Title: 2-Amino-p-cresol sulfate

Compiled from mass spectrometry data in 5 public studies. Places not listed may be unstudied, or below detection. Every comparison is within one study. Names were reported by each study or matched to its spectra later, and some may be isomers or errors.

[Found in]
blood serum (Mus musculus); 4 studies
blood plasma (Mus musculus); 1 study
prostate (Mus musculus); 1 study
fetal serum (Mus musculus); 1 study

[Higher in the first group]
blood serum of 87-week-old female C57BL/6J mice | 4 h time-restricted feeding (fasted overnight) vs ad libitum feeding (not fasted) | 2.8-fold (n=7)

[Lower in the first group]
dorsolateral prostate lobes of 24-week-old FVB mice | high-fat diet vs control diet, both wild type | 8.7-fold (n=6)